== Metabolites detected in rat kidney by GC-MS, Lewis and Lewis Polycystic Kidney strains ==

Whole kidneys were taken from 16-week-old Lewis Polycystic Kidney (LPK) rats and from Lewis control rats of matched age and sex. The LPK rat carries a Nek8 mutation and is a model of nephronophthisis, an inherited disease in which the kidneys become cystic and renal failure follows. The organs were freeze-dried and extracted with methanol, and the extracts were derivatized before untargeted gas chromatography–mass spectrometry. Some names were assigned from spectral library matches alone and are putative.

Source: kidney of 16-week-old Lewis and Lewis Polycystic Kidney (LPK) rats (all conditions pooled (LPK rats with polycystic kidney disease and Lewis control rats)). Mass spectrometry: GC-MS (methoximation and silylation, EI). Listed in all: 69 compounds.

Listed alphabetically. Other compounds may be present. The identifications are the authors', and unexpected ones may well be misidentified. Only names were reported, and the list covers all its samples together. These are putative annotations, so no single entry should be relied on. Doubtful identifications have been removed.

- 1,5-Anhydroglucitol
- 1-Methylhistidine
- 2,3-Dihydroxybutyric acid
- 3,4,5-Trihydroxypentanoic acid
- 3,4-Dihydroxybutyric acid
- 4-Hydroxyhippuric acid
- 5-Methyluridine
- Alanine
- Aminomalonic acid
- Arabinose
- Arachidonic acid
- Aspartic acid
- Butyrylglycine
- Cholesterol
- Citric acid
- Cysteine
- Erythronic acid
- Erythrose
- Ethanolamine
- FA 20:3
- FA 22:6
- Fucose
- Fumaric acid
- GABA
- Gluconic acid
- Glucose
- Glucose 6-phosphate
- Glutamic acid
- Glycine
- Heptadecanoic acid
- Hippuric acid
- Hydroxyproline
- Hypoxanthine
- Inosine
- Isoleucine
- Itaconic acid
- Lactic acid
- Leucine
- Linoleic acid
- Lysine
- Malic acid
- Mannose
- Methionine
- myo-Inositol
- N-Acetylglucosamine
- Nicotinamide
- Ornithine
- Oxalic acid
- Palmitic acid
- Pantothenic acid
- Phenylalanine
- Phosphate
- Proline
- Pseudouridine
- Pyroglutamic acid
- Ribonic acid
- Ribose
- scyllo-Inositol
- Serine
- Stearic acid
- Succinic acid
- Threonic acid
- Threonine
- Tryptophan
- Tyrosine
- Uracil
- Urea
- Uric acid
- Valine

The list combines kidneys from diseased and control animals, so it cannot say which strain a compound came from. It includes nitrogenous end products handled by the kidney, such as urea, uric acid and hippuric acid, together with the renal osmolytes myo-inositol and scyllo-inositol. Citric, malic, fumaric and succinic acids from the citric acid cycle were also detected.